## Mouse liver metabolites on a modified 30% cellulose diet versus regular chow (positive-mode LC-MS)

Young male C57BL/6J mice ate standard AIN-93G chow or a modified high-fiber diet for two weeks. In this diet, 30% of the macronutrients were replaced with indigestible cellulose, and the mice could eat freely. Livers were profiled by untargeted reverse-phase LC-MS.

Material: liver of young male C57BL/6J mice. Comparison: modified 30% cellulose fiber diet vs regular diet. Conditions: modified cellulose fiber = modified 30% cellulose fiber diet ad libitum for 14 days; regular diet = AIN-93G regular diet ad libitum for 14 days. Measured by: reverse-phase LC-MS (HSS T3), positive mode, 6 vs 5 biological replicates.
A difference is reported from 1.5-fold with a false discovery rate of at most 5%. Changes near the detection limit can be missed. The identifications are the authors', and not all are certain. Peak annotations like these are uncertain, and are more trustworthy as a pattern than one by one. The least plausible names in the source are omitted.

Of 171 compounds compared, 15 were higher and 5 lower in “modified cellulose fiber” than in “regular diet”.

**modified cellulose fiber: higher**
Pyridoxal 5'-phosphate: 4.2x, 6/6 agree; Lysine: 3.2x, 6/6 agree; LPC 20:2: 2.3x, 6/6 agree; LPC 20:1: 1.9x, 6/6 agree; LPC 14:0: 1.8x, 6/6 agree; DG 18:2_20:4: 1.7x, 6/6 agree; LPC 15:0: 1.7x, 6/6 agree; Saccharopine: 1.7x, 6/6 agree; Gly-Thr: 1.7x, 6/6 agree; MG 18:2: 1.7x, 6/6 agree; Hypotaurine: 1.7x, 6/6 agree; LPC O-16:0: 1.6x, 6/6 agree; LPC 17:0: 1.6x, 6/6 agree; Uric acid: 1.6x, 6/6 agree; LPE 18:2: 1.5x, 6/6 agree.

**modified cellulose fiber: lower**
Phe-Phe: 2.2x, 6/6 agree; PA 18:0_18:2: 2x, 6/6 agree; gamma-Glu-Ala: 1.9x, 6/6 agree; Phosphoenolpyruvic acid: 1.8x, 6/6 agree; Glu-Thr: 1.6x, 6/6 agree.

Lysine (up 3.2-fold) and saccharopine, the first intermediate of lysine breakdown in the liver, rise together. Pyridoxal 5'-phosphate, the active form of vitamin B6, is up 4.2-fold. Several lysophosphatidylcholines are also higher, while a few dipeptides and phosphoenolpyruvate are lower.